# Leaf metabolite levels (negative ion mode) in maize B73 seedlings through PEG osmotic stress and re-watering

Maize B73 seedlings were exposed to PEG-6000, an osmoticum that mimics drought. Leaves were sampled before treatment, after 48 h and 96 h of stress, and 48 h after the PEG was removed. The extracts were profiled by widely targeted LC-MS/MS in negative ion mode.

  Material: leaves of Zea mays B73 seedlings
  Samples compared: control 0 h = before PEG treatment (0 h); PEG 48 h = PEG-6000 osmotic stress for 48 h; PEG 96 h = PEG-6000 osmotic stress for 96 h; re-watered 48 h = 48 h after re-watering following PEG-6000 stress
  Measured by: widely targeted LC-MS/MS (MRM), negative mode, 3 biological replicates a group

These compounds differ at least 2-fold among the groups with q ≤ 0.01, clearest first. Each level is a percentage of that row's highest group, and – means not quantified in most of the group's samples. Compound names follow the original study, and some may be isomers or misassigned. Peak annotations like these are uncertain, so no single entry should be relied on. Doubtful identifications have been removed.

  Raffinose (tentative)	control 0 h = 5, PEG 48 h = 63, PEG 96 h = 100, re-watered 48 h = 39
  Abscisic acid	control 0 h = 9, PEG 48 h = 92, PEG 96 h = 100, re-watered 48 h = 4
  3-Isopropylmalic acid (tentative)	control 0 h = 43, PEG 48 h = 15, PEG 96 h = 11, re-watered 48 h = 100
  2-Isopropylmalic acid	control 0 h = 51, PEG 48 h = 14, PEG 96 h = 14, re-watered 48 h = 100
  Tryptophan	control 0 h = 15, PEG 48 h = 76, PEG 96 h = 100, re-watered 48 h = 20
  Uric acid	control 0 h = 100, PEG 48 h = 56, PEG 96 h = 13, re-watered 48 h = 13
  Shikimic acid	control 0 h = 26, PEG 48 h = 19, PEG 96 h = 54, re-watered 48 h = 100
  Glucose (tentative)	control 0 h = 20, PEG 48 h = 85, PEG 96 h = 100, re-watered 48 h = 68
  Phenylpyruvic acid	control 0 h = 52, PEG 48 h = 27, PEG 96 h = 32, re-watered 48 h = 100
  Sinapic acid	control 0 h = 24, PEG 48 h = 50, PEG 96 h = 88, re-watered 48 h = 100
  Ribulose 5-phosphate	control 0 h = 30, PEG 48 h = 100, PEG 96 h = 93, re-watered 48 h = 33
  Sucrose (tentative)	control 0 h = 31, PEG 48 h = 67, PEG 96 h = 84, re-watered 48 h = 100
  Sucrose 6-phosphate	control 0 h = 29, PEG 48 h = 84, PEG 96 h = 100, re-watered 48 h = 46
  Glycerophosphoglycerol	control 0 h = 33, PEG 48 h = 100, PEG 96 h = 85, re-watered 48 h = 38
  Phosphoethanolamine	control 0 h = 72, PEG 48 h = 43, PEG 96 h = 36, re-watered 48 h = 100
  Malonic acid	control 0 h = 100, PEG 48 h = 59, PEG 96 h = 37, re-watered 48 h = 65
  gamma-Glu-Cys	control 0 h = 100, PEG 48 h = 64, PEG 96 h = 37, re-watered 48 h = 39
  Orotic acid	control 0 h = 35, PEG 48 h = 36, PEG 96 h = 66, re-watered 48 h = 100
  LPG 16:0	control 0 h = 34, PEG 48 h = 38, PEG 96 h = 38, re-watered 48 h = 100
  Maltose (tentative)	control 0 h = 32, PEG 48 h = 54, PEG 96 h = 56, re-watered 48 h = 100
  Galactinol	control 0 h = 42, PEG 48 h = 79, PEG 96 h = 87, re-watered 48 h = 100
  Malic acid (tentative)	control 0 h = 100, PEG 48 h = 58, PEG 96 h = 43, re-watered 48 h = 64
  Neochlorogenic acid (tentative)	control 0 h = 43, PEG 48 h = 51, PEG 96 h = 61, re-watered 48 h = 100
  Phosphoenolpyruvic acid	control 0 h = 100, PEG 48 h = 63, PEG 96 h = 36, re-watered 48 h = 67
  13-HODE (tentative)	control 0 h = 50, PEG 48 h = 41, PEG 96 h = 79, re-watered 48 h = 100
  9-HODE (tentative)	control 0 h = 54, PEG 48 h = 42, PEG 96 h = 82, re-watered 48 h = 100
  LPC 18:2	control 0 h = 69, PEG 48 h = 54, PEG 96 h = 43, re-watered 48 h = 100
  Glyceric acid	control 0 h = 58, PEG 48 h = 100, PEG 96 h = 78, re-watered 48 h = 46
  Isovitexin (tentative)	control 0 h = 100, PEG 48 h = 83, PEG 96 h = 65, re-watered 48 h = 47

Abscisic acid and raffinose rise through the stress and peak at 96 h, and abscisic acid falls back after re-watering. Glucose and sucrose 6-phosphate also peak at 96 h, while sucrose and galactinol, the galactosyl donor for raffinose synthesis, are highest after re-watering. Uric acid declines steadily from the pre-treatment level, and the leucine-pathway intermediates 2- and 3-isopropylmalic acid are highest after re-watering.